Serum small molecules of chow-fed ApoE-knockout mice, negative-mode LC-MS

Blood serum was taken from apolipoprotein E-deficient mice kept on standard chow for 18 weeks and profiled by untargeted reverse-phase LC-MS in negative ion mode. ApoE-knockout mice clear lipoproteins poorly and are a standard model of atherosclerosis. These chow-fed animals were the baseline for a study of high-fat feeding and dietary phenylalanine supplementation.

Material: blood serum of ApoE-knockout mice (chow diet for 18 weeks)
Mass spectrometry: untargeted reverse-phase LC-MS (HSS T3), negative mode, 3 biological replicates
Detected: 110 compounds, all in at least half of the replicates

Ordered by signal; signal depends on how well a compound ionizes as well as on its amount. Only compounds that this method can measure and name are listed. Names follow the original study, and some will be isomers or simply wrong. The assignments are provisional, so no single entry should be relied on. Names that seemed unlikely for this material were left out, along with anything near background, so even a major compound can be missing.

Isoleucine
Oleic acid
Palmitic acid
Uric acid
Taurine
Ketoleucine
Xanthine
LPC 18:0
Malic acid
p-Cresol sulfate
Tyrosine
Indoxyl sulfate
Pyroglutamic acid
gamma-Muricholic acid
Allantoin
3-Methyl-2-oxobutanoic acid
Taurocholic acid
3-Hydroxy-3-methylglutaric acid
2-Hydroxy-3-methylbutyric acid
S1P
Cholic acid
Glutamic acid
Cholesterol sulfate
Hexanoylglycine
FA 20:3
Uracil
Isobutyrylglycine
Lactic acid
Alanine
EPA
2-Hydroxyglutaric acid
2-Oxoglutaric acid
Glycolic acid
Hypoxanthine
Hydroxyphenyllactic acid
Lysine
Azelaic acid
Thymidine
Isovalerylglycine
Pantothenic acid
Aconitic acid
3-Hydroxyisovaleric acid
Arabitol
gamma-Glu-Leu
2-Hydroxybutyric acid
Histidine
Myristoleic acid
N-Acetylalanine
Indole-3-carboxaldehyde
LPI 20:4
Uridine
N-Acetylphenylalanine
Taurochenodeoxycholic acid
Methionine
Phenylacetylglycine
N-Acetyltryptophan
N-Acetylleucine
Ornithine
12,13-DiHOME
Adrenic acid
Phosphate
Guanine
Pseudouridine
Glycine
Hippuric acid
Glu-Phe
Proline
Serine
Benzoic acid
Glyceric acid
Phenyllactic acid
Lauric acid
Methylsuccinic acid
PI 18:0_20:4
Deoxyuridine
N-Lactoyl-phenylalanine
Dodecanedioic acid
Glutamine
Indole-3-propionic acid
Arginine
Hyodeoxycholic acid
Hydroxyoctanoic acid
Butyric acid
Capric acid
5-Hydroxyindoleacetic acid
Tryptophan
N-Acetyltyrosine
Glu-Val
N-Oleoyl taurine
Ascorbic acid
PC 16:0_18:1
PE 18:0_18:2
Phenylalanine
Kynurenine
Inosine
N-Palmitoyltaurine
Indole-3-carboxylic acid
N-Acetylvaline
Gluconic acid
Adenine
4-Hydroxyphenylpyruvic acid
Phenylpyruvic acid
Phenylacetylglutamine
PE 18:0_20:4
Hydrocinnamic acid
Isobutyric acid
Desaminotyrosine
PC 18:0_18:2
Indole-3-acetic acid
Glu-Tyr

Isoleucine and branched-chain keto acids such as ketoleucine and 3-methyl-2-oxobutanoic acid rank high, next to free oleic and palmitic acids. Uric acid, xanthine and allantoin reflect purine breakdown, and mice carry uricase, so allantoin is an expected end product. Gut microbial co-metabolites (p-cresol sulfate, indoxyl sulfate) and bile acids such as the mouse-type gamma-muricholic acid and taurocholic acid are also prominent.